== Amino acids, polyamines, acylcarnitines and CoA esters in whole wild-type Caenorhabditis elegans young adults ==

Wild-type (N2 Bristol) C. elegans were raised on E. coli OP50 to the young adult stage and collected as whole-animal pellets. Polar extracts were separated by hydrophilic interaction chromatography and measured in positive ionization mode. A targeted panel was quantified, covering amino acids, methionine-cycle intermediates such as S-adenosylmethionine, polyamines, short-chain acylcarnitines, acyl-CoAs and folates.

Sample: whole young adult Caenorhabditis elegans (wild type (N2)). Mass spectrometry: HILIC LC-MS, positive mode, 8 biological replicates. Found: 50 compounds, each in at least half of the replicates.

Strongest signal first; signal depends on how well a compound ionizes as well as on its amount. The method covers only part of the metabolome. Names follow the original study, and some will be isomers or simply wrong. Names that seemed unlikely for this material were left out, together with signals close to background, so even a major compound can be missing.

1. Valine
2. Arginine
3. N-Acetylspermidine
4. Cystathionine
5. S-Adenosylmethionine
6. CAR 2:0
7. CAR 5:0
8. Histidine
9. Glutathione disulfide
10. CAR 3:0
11. CAR 4:0
12. Pantothenic acid
13. Proline
14. Glutamic acid
15. Lysine
16. Riboflavin
17. Tyrosine
18. 2-Aminoadipic acid
19. Glutamine
20. Leucine
21. Tryptophan
22. Spermidine
23. N-Acetylputrescine
24. Isoleucine
25. CAR 5:1
26. Saccharopine
27. Glutathione
28. Citrulline
29. Methionine
30. Acetyl-CoA
31. Alanine
32. Dimethylarginine
33. Putrescine
34. S-Adenosylhomocysteine
35. Tiglyl-CoA
36. Ornithine
37. S-Adenosylmethioninamine
38. Dihydrofolic acid
39. Agmatine
40. Asparagine
41. Threonine
42. Aspartic acid
43. Butyryl-CoA
44. Serine
45. Propionyl-CoA
46. 5-Methyltetrahydrofolic acid
47. Succinyl-CoA
48. Cadaverine
49. Folic acid
50. N-Acetylspermine

Valine and arginine give the strongest signals. Short-chain acylcarnitines, S-adenosylmethionine and the transsulfuration intermediate cystathionine also rank high. Folates and riboflavin may partly come from the bacterial diet, and because ionization efficiency differs widely between compounds, ranks across chemical classes are only a rough guide to relative amounts.